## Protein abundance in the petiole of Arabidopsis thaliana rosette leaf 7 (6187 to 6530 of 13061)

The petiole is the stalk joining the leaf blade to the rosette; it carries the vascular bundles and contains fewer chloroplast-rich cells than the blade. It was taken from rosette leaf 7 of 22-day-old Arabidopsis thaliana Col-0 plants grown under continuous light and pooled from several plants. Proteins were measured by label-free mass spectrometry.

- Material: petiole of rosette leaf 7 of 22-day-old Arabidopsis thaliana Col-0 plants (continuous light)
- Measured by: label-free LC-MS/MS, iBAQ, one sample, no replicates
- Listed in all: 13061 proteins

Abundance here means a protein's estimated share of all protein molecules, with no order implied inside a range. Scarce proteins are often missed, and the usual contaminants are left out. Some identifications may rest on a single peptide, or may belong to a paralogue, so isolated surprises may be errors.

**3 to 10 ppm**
4-coumarate--CoA ligase 3 (4CL3); Katanin p60 ATPase-containing subunit A1 (AAA1); Amino acid permease 3 (AAP3); ABC transporter B family member 20 (ABCB20); ABC transporter B family member 4 (ABCB4); ABC transporter I family member 10 (ABCI10); Probable phospholipid-transporting ATPase 11 (ALA11); GDP-Man:Man(3)GlcNAc(2)-PP-Dol alpha-1,2-mannosyltransferase (ALG11); Ubiquinol oxidase 4, chloroplastic/chromoplastic (AOX4); Protein ANTHESIS POMOTING FACTOR 1 (APRF1); Pumilio homolog 24 (APUM24); Pumilio homolog 6, chloroplastic (APUM6); Rac-like GTP-binding protein ARAC1 (ARAC1); Actin-related protein 9 (ARP9); Shaggy-related protein kinase alpha (ASK1); SKP1-like protein 4 (ASK4); S-adenosyl-L-methionine-dependent methyltransferases superfamily protein (At1g01180); T1N6.14 protein (At1g01730); (thale cress) hypothetical protein (At1g04780); Putative BPI/LBP family protein At1g04970 (At1g04970); LisH and RanBPM domains containing protein (At1g06060); Histone H2B.2 (At1g08170); Uncharacterized protein At1g09290 (At1g09290); At1g10140 (At1g10140); F3F19.21 protein (At1g13190); Protein HGH1 homolog (At1g14300); 3-oxo-5-alpha-steroid 4-dehydrogenase (DUF1295) (At1g18180); T29M8.11 (At1g19240); F18O14.9 (At1g19370).
Uncharacterized protein At1g25420 (At1g25420); (thale cress) hypothetical protein (At1g27100); Chaperone DnaJ-domain superfamily protein (At1g30280); Uncharacterized protein (At1g48460); NADH dehydrogenase [ubiquinone] 1 beta subcomplex subunit 10-A (At1g49140); AT1G50120; Kinesin-like protein (At1g52320); (thale cress) hypothetical protein (At1g52420); non-specific serine/threonine protein kinase (At1g52540); F-box protein At1g53790 (At1g53790); At1g62730 (At1g62730); Nucleolar protein (At1g63810); T23K8.6 (At1g65150); REF/SRPP-like protein At1g67360 (At1g67360); RING-type E3 ubiquitin transferase (At1g68070); Neurofilament heavy protein (At1g70100); Probable 3-hydroxyisobutyrate dehydrogenase-like 2, mitochondrial (At1g71170); At1g71350 (At1g71350); Probable magnesium transporter NIPA4 (At1g71900); MICOS complex subunit Mic10 (At1g72170); Ankyrin repeat protein (At1g73350); Probable methyltransferase PMT10 (At1g77260); Pentatricopeptide repeat-containing protein At1g79080, chloroplastic (At1g79080); Pentatricopeptide repeat-containing protein At1g80270, mitochondrial (At1g80270); (thale cress) hypothetical protein (At1g80890); DNA helicase (At2g03270); AT2G06010 protein (At2g06010); Uncharacterized protein At2g12400 (At2g12400); At2g15240/F15A23.2 (At2g15240).
Leucine-rich repeat (LRR) family protein (At2g15320); Uncharacterized protein (At2g16460); At2g19385 (At2g19385); rRNA methyltransferase 1, mitochondrial (At2g19870); Probable small nuclear ribonucleoprotein G (At2g23930); Uncharacterized protein At2g24330 (At2g24330); (thale cress) hypothetical protein (At2g24440); Zinc finger FYVE domain protein (At2g25730); SIT4 phosphatase-associated family protein (At2g28360); Zinc finger CCCH domain-containing protein 24 (At2g28450); Protein LURP-one-related 7 (At2g30270); Expressed protein (At2g30710); Ankyrin repeat family protein (At2g31820); carnosine N-methyltransferase (At2g32160); Uncharacterized TPR repeat-containing protein At2g32450 (At2g32450); At2g32650 (At2g32650); Endochitinase At2g43620 (At2g43620); Receptor-like serine/threonine-protein kinase At2g45590 (At2g45590); Putative glycerate dehydrogenase (At2g45630); Uncharacterized protein At2g46560 (At2g46560); GPI ethanolamine phosphate transferase 1 (At3g01380); Disease resistance like protein (At3g04210); Uncharacterized protein At3g04470 (At3g04470); AT3G05990; Ribosomal protein L12/ ATP-dependent Clp protease adaptor protein ClpS family protein (At3g06040); 8-amino-7-oxononanoate synthase (At3g09050); Histidine-tRNA ligase (At3g10250); Glycosyltransferase (AT3G10630); Alpha/beta-Hydrolases superfamily protein (At3g10840).
AT3G13180; RNA-binding (RRM/RBD/RNP motifs) family protein (At3g13700); Exocyst subunit Exo70 family protein (At3g14090); AT3g15350/K7L4_15 (At3g15350); AP-5 complex subunit beta-like protein (At3g19870); Cell differentiation protein RCD1 homolog (At3g20800); Uncharacterized protein At3g21300 (At3g21300); Putative WD-repeat protein (At3g21540); Senescence/dehydration-associated protein-like protein (At3g21600); (thale cress) hypothetical protein (At3g23760); RNA-binding S4 domain-containing protein (At3g25470); At3g27610 (At3g27610); Beta-galactosidase (At3g27930); Probably inactive leucine-rich repeat receptor-like protein kinase At3g28040 (At3g28040); At3g28670 (At3g28670); AT3G44850; Phosphatidate cytidylyltransferase, mitochondrial (At3g47630); AT3G49990; AT3g52570/F22O6_50 (At3g52570); ARM repeat superfamily protein (At3g56210); AT3G57000; Protein-lysine N-methyltransferase At3g58470 (At3g58470); Pentatricopeptide repeat-containing protein At3g59040 (At3g59040); Quinoprotein amine dehydrogenase, beta chain-like RIC1-like guanyl-nucleotide exchange factor (At3g61480); Putative zinc-finger protein (At3g62240); Adenine nucleotide alpha hydrolases-like superfamily protein (At3g62550); Uncharacterized protein AT4g01210 (At4g01210); non-specific serine/threonine protein kinase (At4g02630); At4g04614 (At4g04614).
At4g08940 (At4g08940); CYP706A5 (At4g12310); Auxilin-related protein 2 (At4g12770); AT4G13220 protein (At4g13220); Ubiquitin fusion degradation UFD1 family protein (At4g15420); AT4G15450; Adenylyl cyclase (At4g15640); GD3B (At4g20720); RNA pseudouridine synthase 6, chloroplastic (At4g21770); (thale cress) hypothetical protein (At4g22290); Uncharacterized protein (At4g24175); Thioredoxin-like 2-1, chloroplastic (At4g26160); Elongation factor P (EF-P) family protein (At4g26310); Endonuclease/exonuclease/phosphatase domain-containing protein (At4g30900); non-specific serine/threonine protein kinase (At4g31170); Large ribosomal subunit protein bL28m (At4g31460); Nucleoporin (At4g31570); Probable protein phosphatase 2C 60 (At4g31860); Uncharacterized protein (At4g33120); Uncharacterized protein At4g37920 (At4g37920); Uncharacterized protein At5g06220 (At5g06220); Ribosome biogenesis protein NSA2 homolog (At5g06360); Uncharacterized protein At5g11240 (At5g11240); Glutamine-rich protein (At5g17510); AB hydrolase-1 domain-containing protein (At5g19850); Nucleoporin-like protein (At5g20200); Zinc knuckle (CCHC-type) family protein (At5g20220); Probable receptor-like protein kinase At5g24010 (At5g24010); ABC1 family protein (At5g24810).
X8 domain-containing protein (At5g35740); AT5G37420; Tetratricopeptide repeat (TPR)-like superfamily protein (At5g37590); DExH-box ATP-dependent RNA helicase DExH18, mitochondrial (At5g39840); AT5G42860; exoribonuclease II (At5g48350); AT5G48650; BTB/POZ domain-containing protein At5g48800 (At5g48800); AT5G50340; RAB6-interacting golgin (At5g51840); Dbj|BAA83359.1 (At5g52180); Polypyrimidine tract-binding protein homolog 2 (At5g53180); Uncharacterized protein (At5g53800); U4/U6.U5 small nuclear ribonucleoprotein 27kDa protein domain-containing protein (At5g57370); YTH domain-containing family protein (At5g58190); Probable inactive receptor kinase At5g58300 (At5g58300); Glucan endo-1,3-beta-glucosidase 9 (At5g58480); K-stimulated pyrophosphate-energized sodium pump protein (At5g59960); (thale cress) hypothetical protein (At5g62280); Complex I assembly factor TIMMDC1, mitochondrial (At5g63000); AT5G63060; Programmed cell death protein 2 C-terminal domain-containing protein (At5g64830); Amino acid transporter AVT6A (AVT6A); Serine/threonine protein phosphatase 2A 57 kDa regulatory subunit B' theta isoform (B'THETA); Probable beta-1,3-galactosyltransferase 4 (B3GALT4); Transcription factor bHLH111 (BHLH111); Ribosome biogenesis protein BRX1 homolog 2 (BRIX1-2); Chromatin structure-remodeling complex protein BSH (BSH); bZIP transcription factor 16 (BZIP16).
Probable CCR4-associated factor 1 homolog 7 (CAF1-7); Callose synthase 3 (CALS3); Cation-chloride cotransporter 1 (CCC1); Phosphatidate cytidylyltransferase 2 (CDS2); Phosphatidate cytidylyltransferase 5, chloroplastic (CDS5); Polyadenylate-binding protein-interacting protein 4 (CID4); CBL-interacting serine/threonine-protein kinase 25 (CIPK25); CBL-interacting serine/threonine-protein kinase 9 (CIPK9); Casein kinase 1-like protein 7 (CKL7); Calmodulin-like protein 9 (CML9); Calcium-dependent protein kinase 28 (CPK28); Calcium-dependent protein kinase 6 (CPK6); Calcium-dependent protein kinase 9 (CPK9); F-box protein CPR1 (CPR1); 30-kDa cleavage and polyadenylation specificity factor 30 (CPSF30); Cysteine-rich receptor-like protein kinase 42 (CRK42); Protein CHLORORESPIRATORY REDUCTION 7, chloroplastic (CRR7); Pre-mRNA-splicing factor ATP-dependent RNA helicase DEAH7 (CUV); Cytochrome P450 710A2 (CYP710A2); Sphingosine-1-phosphate lyase (DPL1); WD repeat-containing protein DWA2 (DWA2); Protein ENDOPLASMIC RETICULUM-ARRESTED PEN3 (EAP3); Serine/threonine-protein kinase EDR1 (EDR1); EH domain-containing protein 2 (EHD2); ELF9; Elongator complex protein 2 (ELP2); EMB2756; Protein EMSY-LIKE 4 (EML4); Endonuclease 5 (ENDO5).
Pre-mRNA-splicing factor ATP-dependent RNA helicase DEAH1 (ESP3); Delta(14)-sterol reductase (FK); Folylpolyglutamate synthase (FPGS3); Hydroxyproline O-galactosyltransferase GALT6 (GALT6); Probable galacturonosyltransferase 13 (GAUT13); Gamma-tubulin complex component 3 (GCP3); Glutamine--fructose-6-phosphate aminotransferase [isomerizing] 1 (GFAT1); DNA gyrase subunit B, chloroplastic (GYRBC); Phosphopantothenoylcysteine decarboxylase (HAL3A); Protein SCO1 homolog 2, mitochondrial (HCC2); ERAD-associated E3 ubiquitin-protein ligase HRD1A (HRD1A); 21.7 kDa class VI heat shock protein (HSP21.7); Zinc finger CCCH domain-containing protein 37 (HUA1); IMP4; Protein phosphatase 1 regulatory subunit INH3 (INH3); Beta-1,4-xylosyltransferase IRX14 (IRX14); Probable beta-1,4-xylosyltransferase IRX9H (IRX9H); Transcriptional elongation regulator MINIYO (IYO); DNAJ protein JJJ1 homolog (JJJ1); Protein phosphatase 2C 70 (KAPP); Kinesin-like protein KIN-14E (KIN14E); Kinesin-like protein KIN-7K, chloroplastic (KIN7K); Kinesin-like protein KIN-UA (KINUA); Protein KINESIN LIGHT CHAIN-RELATED 2 (KLCR2); 3-methyl-2-oxobutanoate hydroxymethyltransferase 2, mitochondrial (KPHMT2); DNA ligase 1 (LIG1); Probable E3 ubiquitin-protein ligase LOG2 (LOG2); Non-specific lipid transfer protein GPI-anchored 23 (LTPG23); WD repeat-containing protein LWD1 (LWD1).
Mannan endo-1,4-beta-mannosidase 2 (MAN2); Multiprotein-bridging factor 1a (MBF1A); DNA replication licensing factor MCM2 (MCM2); DNA replication licensing factor MCM4 (MCM4); Calcium uniporter protein 2, mitochondrial (MCU2); Mediator of RNA polymerase II transcription subunit 18 (MED18); Mitogen-activated protein kinase 12 (MPK12); Mechanosensitive ion channel protein 6 (MSL6); Transcription termination factor MTERF8, chloroplastic (MTERF8); DExH-box ATP-dependent RNA helicase DExH9 (MTR4); Protein NBR1 homolog (NBR1); rRNA (cytosine-C(5))-methyltransferase NOP2C (NOP2C); Protein NRT1/ PTR FAMILY 1.1 (NPF1.1); Protein NTM1-like 9 (NTL9); Nuclear pore complex protein NUP107 (NUP107); Nuclear pore complex protein NUP214 (NUP214); O-fucosyltransferase 30 (OFUT30); Organelle RRM domain-containing protein 6, chloroplastic (ORRM6); Mitochondrial inner membrane protein OXA1 (OXA1); Mitochondrial inner membrane protein OXA1-like (OXA1L); Polyadenylate-binding protein 3 (PABN3); Pectin acetylesterase 9 (PAE9); Purple acid phosphatase 17 (PAP17); Probable plastid-lipid-associated protein 5, chloroplastic (PAP5); Probable protein S-acyltransferase 14 (PAT14); Probable serine/threonine-protein kinase PBL19 (PBL19); Serine/threonine-protein kinase PBS1 (PBS1); Pentatricopeptide repeat-containing protein At4g21065 (PCMP-H28); WD repeat-containing protein PCN (PCN).
Protein PLANT CADMIUM RESISTANCE 1 (PCR1); Plastid division protein PDV2 (PDV2); Pescadillo homolog (PES); Peroxisomal ATPase PEX1 (PEX1); Peroxisomal ATPase PEX6 (PEX6); Protein PHOX3 (PHOX3); SMR domain-containing protein At5g58720 (PIPC); Protein PIR (PIR); Phospholipase A2-alpha (PLA2-ALPHA); Phenolic glucoside malonyltransferase 1 (PMAT1); Protein PHLOEM PROTEIN 2-LIKE A8 (PP2A8); Probable protein phosphatase 2C 33 (PPC6-1); Proline transporter 1 (PROT1); Exportin-T (PSD); U-box domain-containing protein 20 (PUB20); RHOMBOID-like protein 3 (RBL3); RNA-binding motif protein 25 (RBM25); BURP domain protein RD22 (RD22); Probable RNA-dependent RNA polymerase 4 (RDR4); Protein RETICULATA-RELATED 6, chloroplastic (RER6); Replication factor C subunit 1 (RFC1); Replication factor C subunit 3 (RFC3); Replication factor C subunit 5 (RFC5); Probable LRR receptor-like serine/threonine-protein kinase At1g29720 (RFK1); DEAD-box ATP-dependent RNA helicase 42 (RH42); DEAD-box ATP-dependent RNA helicase 46 (RH46); Homeobox-DDT domain protein RLT3 (RLT3); tRNA ligase 1 (RNL); Ribonucleoside-diphosphate reductase large subunit (RNR1).
Ribonucleoside-diphosphate reductase small chain A (RNR2A); Large ribosomal subunit protein eL33x (RPL35AD); Large ribosomal subunit protein uL30w (RPL7D); Probable disease resistance RPP8-like protein 4 (RPP8L4); Small ribosomal subunit protein uS9y (RPS16B); Small ribosomal subunit protein eS26y (RPS26A); 26S proteasome regulatory subunit 8 homolog B (RPT6B); Exosome complex component RRP4 homolog (RRP4); Protein RRP6-like 2 (RRP6L2); Sphinganine C4-monooxygenase 1 (SBH1); Subtilisin-like protease SBT2.1 (SBT2.1); Berberine bridge enzyme-like 1 (SEC1A); Delta(8)-fatty-acid desaturase 1 (SLD1); Small nuclear ribonucleoprotein SmD3a (SMD3A); Pre-mRNA-splicing factor SLU7-B (SMP2); Signal peptide peptidase-like 1 (SPPL1); Squalene epoxidase 3 (SQE3); NAD-dependent protein deacylase SRT2 (SRT2); Septin and tuftelin-interacting protein 1 homolog 1 (STIPL1); Putative ribosomal large subunit pseudouridine synthase SVR1, chloroplastic (SVR1); SUPPRESSOR-OF-WHITE-APRICOT/SURP RNA-binding domain containing protein 1 (SWAP1); Protein SWEETIE (SWEETIE); SYTF; Protein trichome birefringence-like 26 (TBL26); Protein trichome birefringence-like 40 (TBL40); Tubulin-folding cofactor D (TFCD); Transcription initiation factor IIB-2 (TFIIB2); Transcription factor TGA6 (TGA6); Trans-Golgi network-localized SYP41-interacting protein 1 (TNO1).
TOM1-like protein 6 (TOL6); DNA topoisomerase 1 alpha (TOP1A); Probable alpha,alpha-trehalose-phosphate synthase [UDP-forming] 11 (TPS11); Protein TORNADO 2 (TRN2); Thioredoxin H1 (TRX1); Probable ubiquitin-conjugating enzyme E2 23 (UBC23); Ubiquitin-conjugating enzyme E2 32 (UBC32); UDP-glycosyltransferase 71C3 (UGT71C3); UDP-glycosyltransferase 73B1 (UGT73B1); UDP-glycosyltransferase 76C5 (UGT76C5); UDP-glucuronic acid decarboxylase 6 (UXS6); Vesicle-associated membrane protein 722 (VAMP722); Vesicle-associated membrane protein 724 (VAMP724); V-type proton ATPase subunit B3 (VHA-B3); Vacuolar protein sorting-associated protein 35B (VPS35B); B3 domain-containing transcription factor VRN1 (VRN1); Single-stranded DNA-binding protein WHY2, mitochondrial (WHY2); WPP domain-interacting protein 3 (WIP3); WPP domain-interacting tail-anchored protein 1 (WIT1); WPP domain-interacting tail-anchored protein 2 (WIT2); Xylogalacturonan beta-1,3-xylosyltransferase (XGD1); Protein EXPORTIN 1B (XPO1B); 5'-3' exoribonuclease 4 (XRN4); Xyloglucan endotransglucosylase/hydrolase protein 9 (XTH9); Zinc finger CCCH domain-containing protein 26 (ZFN2).